# Plasma metabolites of Wistar-Kyoto rats by HILIC negative-mode targeted LC-MS/MS

Blood plasma was taken from 40-week-old Wistar-Kyoto rats, the normotensive strain used as the reference for spontaneously hypertensive rats. Metabolites were measured by widely targeted LC-MS/MS in multiple-reaction monitoring mode, using hydrophilic-interaction chromatography and negative ionization. Compounds were annotated against an in-house library of retention times and fragment spectra.

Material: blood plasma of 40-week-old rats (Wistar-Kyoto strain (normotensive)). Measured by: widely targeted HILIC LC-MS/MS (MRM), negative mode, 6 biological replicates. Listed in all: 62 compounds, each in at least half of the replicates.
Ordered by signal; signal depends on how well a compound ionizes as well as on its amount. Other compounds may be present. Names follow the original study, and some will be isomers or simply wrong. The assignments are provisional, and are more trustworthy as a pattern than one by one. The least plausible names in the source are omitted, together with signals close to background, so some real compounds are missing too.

• PE 18:0_18:2
• Isethionic acid
• p-Cresol sulfate
• PC 16:0_20:4
• PE 18:0_20:4
• PC 18:0_20:4
• PC 18:0_18:2
• Hypoxanthine
• Indoxyl sulfate
• PC 16:0_22:6
• Taurohyodeoxycholic acid
• Cholesterol sulfate
• Citrulline
• Glutamine
• PC 16:0_18:0
• PC 18:0_22:6
• SM 18:1;O2/16:0
• LPE 18:0
• PE 16:0_18:2
• Adenine
• 2-Oxoglutaric acid
• LPE 18:2
• Serine
• Threonine
• 2-Hydroxyisocaproic acid
• Tyrosine
• Malonic acid
• PC P-18:0/20:4
• PC 14:0_16:0
• Cystine
• PC P-16:0/20:4
• Glycerol 3-phosphate
• Uridine
• PI 38:4
• Indole-3-propionic acid
• beta-Muricholic acid
• Homocitrulline
• Succinic acid
• 3-Methylhistidine
• Lactic acid
• N-Acetylornithine
• Gluconic acid
• Deoxyuridine
• Pyridoxal
• PI 16:0_18:1
• Phosphoethanolamine
• Glyceric acid
• Phenyllactic acid
• N-Acetylarginine
• 3-Phosphoglyceric acid
• Anserine
• Glycine
• Hydroxyphenyllactic acid
• Ursodeoxycholic acid
• Chenodeoxycholic acid
• Thymidine
• Inositol 1-phosphate
• Pyroglutamic acid
• Glycochenodeoxycholic acid
• S-Adenosylhomocysteine
• Inosine
• 4-Guanidinobutanoic acid

Diacyl phosphatidylethanolamines and phosphatidylcholines carrying linoleoyl, arachidonoyl and docosahexaenoyl chains give the strongest signals. The gut-derived sulfated solutes p-cresol sulfate and indoxyl sulfate also rank near the top, as does isethionic acid, a breakdown product of taurine. Signal strength in this assay also depends on how well each compound ionizes, so ranks across compound classes are only approximate.